# Polar metabolites in healthy liver of laying hens (Gallus gallus, Rhode Island Red), HILIC profiling

Livers were taken from 90-week-old Rhode Island Red hens whose livers showed almost no lipid droplets on histology. The birds belonged to a large caged population fed a corn-based diet. Water-soluble metabolites were measured by targeted hydrophilic-interaction LC-MS/MS in multiple reaction monitoring mode, which quantifies preselected compounds by peak area.

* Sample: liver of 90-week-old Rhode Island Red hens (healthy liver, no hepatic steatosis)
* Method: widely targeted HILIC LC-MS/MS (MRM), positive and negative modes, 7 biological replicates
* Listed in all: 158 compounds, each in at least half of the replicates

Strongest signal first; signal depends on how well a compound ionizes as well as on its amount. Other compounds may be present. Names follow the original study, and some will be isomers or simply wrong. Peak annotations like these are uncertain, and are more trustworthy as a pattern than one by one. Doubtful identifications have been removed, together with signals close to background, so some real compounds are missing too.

rank	name
1	Phosphocholine
2	Phenylalanine
3	Lysine
4	Taurine
5	CAR 2:0
6	Xanthine
7	Dimethylarginine
8	Glycerophosphocholine
9	Proline
10	Valine
11	Glutamine
12	Glutamic acid
13	AMP
14	Adenosine
15	Hypoxanthine
16	Lactic acid
17	Aspartic acid
18	Isoleucine
19	Serine
20	Thiamine
21	Glutathione disulfide
22	Histidine
23	Alanine
24	Tyrosine
25	CAR 4:0
26	2-Oxoadipic acid
27	gamma-Glu-Glu
28	Methionine
29	Inositol
30	Threonine
31	Uridine
32	Leucine
33	Asparagine
34	Pantothenic acid
35	Anserine
36	IMP
37	CDP-choline
38	trans-4-Hydroxyproline
39	Phe-Gly
40	beta-Alanine
41	Carnosine
42	Glucose 6-phosphate
43	2-Oxoglutaric acid
44	GABA
45	PC 16:0_18:2
46	NMN
47	Arg-Ala
48	Pro-Ala
49	Creatinine
50	Leu-Ile
51	Asp-Arg
52	Pseudouridine
53	NADP+
54	4-Guanidinobutanoic acid
55	Pipecolic acid
56	Creatine
57	Ala-Phe
58	Ala-Arg
59	Phosphoethanolamine
60	Pro-Leu
61	Cytosine
62	Glycine
63	1-Methylguanosine
64	Pyruvic acid
65	Cysteine-glutathione disulfide
66	SM 18:1;O2/16:0
67	Guanosine
68	Tryptophan
69	Pro-Val
70	S-Adenosylhomocysteine
71	Glucuronic acid
72	3-Methylhistidine
73	3-Hydroxybutyric acid
74	GMP
75	Arg-Lys
76	Glutaric acid
77	Hypotaurine
78	UDP-glucuronic acid
79	Cytidine
80	Gulonolactone
81	gamma-Glu-Gly
82	Pro-Gly
83	1-Methylinosine
84	N-Acetylneuraminic acid
85	Arg-Thr
86	SM 18:1;O2/18:0
87	Asp-Ala
88	Xanthosine
89	Methionine sulfoxide
90	Ala-Gln
91	2-Hydroxy-3-methylbutyric acid
92	Nicotinic acid
93	Citrulline
94	Glutathione
95	3-Hydroxy-3-methylglutaric acid
96	Arg-Ile
97	Arg-Ser
98	Riboflavin
99	Malic acid
100	Arg-Leu
101	cis-Aconitic acid
102	N1-Acetylspermidine
103	ADP
104	CMP
105	FAD
106	Succinic acid
107	N-Acetylglutamic acid
108	Arg-Glu
109	Adenine
110	Arg-Asn
111	Ala-Glu
112	Guanine
113	Asn-Glu
114	Uric acid
115	2-Hydroxyglutaric acid
116	Dihydroorotic acid
117	Glyceric acid
118	3-Hydroxyisovaleric acid
119	Gly-Pro
120	Fumaric acid
121	Pyroglutamic acid
122	2-Hydroxybutyric acid
123	1,5-Anhydroglucitol
124	PI 36:2
125	Ala-Ala
126	Urocanic acid
127	N-Acetylalanine
128	Asn-Ala
129	Asn-Asp
130	Arg-Met
131	N-Acetylaspartic acid
132	2-Aminoadipic acid
133	3-Aminoisobutyric acid
134	4-Pyridoxic acid
135	gamma-Glu-Gln
136	Asp-Ile
137	Asn-Gly
138	Deoxyadenosine
139	Asn-Ser
140	Asn-Asn
141	Guanidoacetic acid
142	PE 16:0_18:2
143	Arg-Phe
144	Asp-Leu
145	4-Acetamidobutanoic acid
146	CMP-N-acetylneuraminic acid
147	cAMP
148	Asp-Val
149	PC P-18:0/20:4
150	Asn-Val
151	Asn-Lys
152	PC 18:0_22:6
153	Arg-Val
154	Asn-Pro
155	3-Ureidopropionic acid
156	Asp-Gly
157	PE 16:0_20:4
158	PI 34:2

Phosphocholine, free amino acids, taurine and acetylcarnitine (CAR 2:0) lead the list, with purine breakdown products such as xanthine and hypoxanthine also prominent. Peak areas in this kind of assay depend on each compound's ionization, so ranks compare signal rather than true concentration.